PE 40:7

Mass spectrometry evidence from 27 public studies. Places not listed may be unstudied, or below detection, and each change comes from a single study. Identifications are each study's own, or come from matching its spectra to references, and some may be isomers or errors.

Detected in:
heart (Mus musculus) [2 studies]
young adult (Caenorhabditis elegans) [1 study]
adult (Caenorhabditis elegans) [1 study]
copepodite (Calanus helgolandicus with Calanus finmarchicus) [1 study]
blood plasma (Gadus morhua) [1 study]
foreskin fibroblasts (Homo sapiens) [1 study]
Huh7 cells (Homo sapiens) [1 study]
skeletal muscle (Homo sapiens) [1 study]
heart left ventricle (Homo sapiens) [1 study]
neuroblastoma PDX-derived organoid cells (Homo sapiens) [1 study]
blood plasma (Homo sapiens) [1 study]
breast milk (Homo sapiens) [1 study]
corneal epithelial cells (Homo sapiens) [1 study]
corneal epithelial cells (Homo sapiens with Panax notoginseng) [1 study]
esophageal squamous cell carcinoma cells (Homo sapiens) [1 study]
corpus callosum (Homo sapiens) [1 study]
colon (Macaca fascicularis) [1 study]
gastrocnemius muscle (Mus musculus) [1 study]
spleen B cells (Mus musculus) [1 study]
hepatocytes (Mus musculus) [1 study]
kidney (Mus musculus) [1 study]
inner ear (Mus musculus) [1 study]
brown adipose tissue (Mus musculus) [1 study]
cerebral cortex (Mus musculus) [1 study]
liver (Mus musculus) [1 study]
ovary (Mytilus edulis) [1 study]
testis (Mytilus edulis) [1 study]

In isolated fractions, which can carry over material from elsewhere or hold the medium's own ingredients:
liver, microsomes (Gadus morhua) [1 study]
hepatocytes, lipid droplets (Mus musculus) [1 study]

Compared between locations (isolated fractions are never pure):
ovary vs testis — Mytilus edulis — 3.8× lower (n=43)